## DG 16:1_18:2

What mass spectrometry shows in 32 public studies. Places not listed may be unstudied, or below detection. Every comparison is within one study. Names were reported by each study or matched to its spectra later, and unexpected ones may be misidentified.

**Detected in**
  blood plasma (Homo sapiens) — 5 studies
  liver (Mus musculus) — 5 studies
  blood serum (Mus musculus) — 2 studies
  embryo (Anopheles gambiae) — 1 study
  Huh7 cells (Homo sapiens) — 1 study
  HEK293T cells (Homo sapiens) — 1 study
  breast milk (Homo sapiens) — 1 study
  feces (Homo sapiens) — 1 study
  blood serum (Homo sapiens) — 1 study
  gastrocnemius muscle (Mus musculus) — 1 study
  embryonic fibroblasts (Mus musculus) — 1 study
  EO771 cells (Mus musculus) — 1 study
  skin wound (Mus musculus) — 1 study
  skin (Mus musculus) — 1 study
  colon (Mus musculus) — 1 study
  feces (Mus musculus) — 1 study
  blood plasma (Mus musculus) — 1 study
  epididymal white adipose tissue (Mus musculus) — 1 study
  skeletal muscle (Mus musculus) — 1 study
  visceral white adipose tissue (Mus musculus) — 1 study
  heart (Mus musculus) — 1 study
  kidney (Mus musculus) — 1 study
  backfat (Sus scrofa) — 1 study
  liver (Sus scrofa) — 1 study
  blubber (Tursiops truncatus) — 1 study
  berry (Vitis vinifera) — 1 study

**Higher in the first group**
  EDTA blood plasma of adults; acute GvHD onset vs no GvHD, both after allogeneic stem cell transplant: 2.5x (n=12)
  EDTA blood plasma of adults; transplant recipients at acute GvHD onset vs healthy sibling donors: 2.5x (n=12)
  human EDTA blood plasma from adults in HLA-identical sibling stem cell transplant pairs; transplant recipients without GVHD (day 90) vs healthy sibling donors: 1.8x (n=30)
  human EDTA blood plasma from adults in HLA-identical sibling stem cell transplant pairs; transplant recipients at acute GVHD onset vs healthy sibling donors: 2x (n=26)
  mouse EO771 breast cancer cells; palmitoleic acid (5 µM, 2 days) vs DMSO: 4.6x (n=3)

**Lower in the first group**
  interscapular brown adipose tissue of mice; high-MUFA diet vs low-fat diet, both at room temperature: 2.1x (n=5)
  embryos laid by blood-fed Anopheles gambiae females; 36-38 h vs 4-6 h after laying, dsGFP control embryos: 1.5x (n=3)
  epididymal white adipose tissue of adult male C57BL/6J mice; high-fat diet vs standard diet, wild type: 1.8x (n=5)
  liver of adult male C57BL/6J mice; high-fat diet vs standard diet, NQO1 transgenic: 1.9x (n=5)
  skeletal muscle of adult male C57BL/6J mice; high-fat diet vs standard diet, wild type: 1.7x (n=5)
  visceral white adipose tissue of adult male C57BL/6J mice; high-fat diet vs standard diet, NQO1 transgenic: 2.4x (n=5)